# Fecal metabolites of jaundiced human newborns under phototherapy (negative ion mode)

Stool was collected from term newborns with jaundice (hyperbilirubinemia) in the control arm of a probiotic trial, who received standard blue-light phototherapy without probiotic supplementation. Phototherapy converts bilirubin into water-soluble isomers that can be excreted without liver conjugation. Samples from before, during and after treatment are pooled here, so the profile averages over the course of phototherapy. Metabolites were measured by untargeted liquid chromatography–mass spectrometry in negative ion mode.

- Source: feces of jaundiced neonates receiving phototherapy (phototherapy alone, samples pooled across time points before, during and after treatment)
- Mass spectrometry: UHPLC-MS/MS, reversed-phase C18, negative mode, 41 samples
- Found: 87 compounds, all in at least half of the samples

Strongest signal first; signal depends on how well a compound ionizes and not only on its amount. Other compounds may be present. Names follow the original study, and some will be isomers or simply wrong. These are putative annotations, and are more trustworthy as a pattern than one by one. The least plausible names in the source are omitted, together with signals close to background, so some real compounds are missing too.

1. Succinic acid
2. Cholic acid
3. Uric acid
4. Fructose
5. Gluconic acid
6. 2-Hydroxyglutaric acid
7. Malic acid
8. Aspartic acid
9. Glutamic acid
10. Phenyllactic acid
11. Arachidonic acid
12. Chenodeoxycholic acid
13. Taurine
14. Docosahexaenoic acid
15. Xanthine
16. Lauric acid
17. Azelaic acid
18. 4-Hydroxyphenyllactic acid
19. Phenylalanine
20. Indolelactic acid
21. Lysine
22. 6'-Sialyllactose
23. N-Acetylgalactosamine
24. Pantothenic acid
25. Serine
26. 3-Hydroxy-3-methylglutaric acid
27. Glyceric acid
28. Glucuronic acid
29. Myristic acid
30. Uridine
31. Thymidine
32. 5-Aminopentanoic acid
33. 3-Methyl-2-oxobutanoic acid
34. 1-Methyladenosine
35. 2-Aminoadipic acid
36. Glycochenodeoxycholic acid
37. Pseudouridine
38. Leu-Pro
39. N-Acetylalanine
40. Gly-Leu
41. Glycerol 3-phosphate
42. 3-Hydroxybutyric acid
43. LPC 14:0
44. 2-Oxoglutaric acid
45. Riboflavin
46. Kynurenic acid
47. Glycerophosphocholine
48. Ala-Val
49. Arabitol
50. 2'-Deoxyinosine
51. Allantoin
52. Capric acid
53. 13-HODE
54. 4-Pyridoxic acid
55. LPC 18:1
56. 4-Acetamidobutanoic acid
57. FA 20:1
58. FA 20:2
59. LPC 16:1
60. Ala-Leu
61. Deoxycytidine
62. 2-Methylbutyric acid
63. Citrulline
64. Inosine
65. LPC 18:2
66. 4-Hydroxybenzoic acid
67. Anthranilic acid
68. Ala-Gln
69. Glycocholic acid
70. UMP
71. LPC 20:4
72. Cysteine
73. Gly-Tyr
74. Glucose 6-phosphate
75. Diaminopimelic acid
76. Dihomo-gamma-linolenic acid
77. Indole-3-acetic acid
78. Lithocholic acid
79. CMP
80. LPE 20:4
81. GMP
82. Taurocholic acid
83. LPC 22:6
84. Xanthosine
85. LPC 20:3
86. IMP
87. Stercobilin

The primary bile acids cholic and chenodeoxycholic acid rank high, while the secondary bile acid lithocholic acid sits near the bottom, in keeping with the limited bacterial bile acid conversion of a newborn gut. Milk-derived compounds such as 6'-sialyllactose appear, and microbial fermentation products such as succinic, phenyllactic and indolelactic acids are prominent. Because time points are pooled, this list mixes stool taken before and after phototherapy began, and the 41 replicates are repeat samples from about 20 infants rather than 41 separate individuals.